o-Cresol sulfate

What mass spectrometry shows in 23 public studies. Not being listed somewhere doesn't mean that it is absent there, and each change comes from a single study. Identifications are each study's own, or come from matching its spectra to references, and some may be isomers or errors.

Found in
• blood plasma (Homo sapiens) — 11 studies
• blood serum (Homo sapiens) — 6 studies
• urine (Homo sapiens) — 3 studies
• blood serum (Mus musculus) — 1 study
• lung (Mus musculus) — 1 study
• heart (Mus musculus) — 1 study
• blood serum (Sus scrofa) — 1 study

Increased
• ultra-processed diet vs unprocessed diet (2 weeks each, crossover), in urine (spot and 24-h) of adults in an inpatient feeding trial: 5.5-fold (n=20)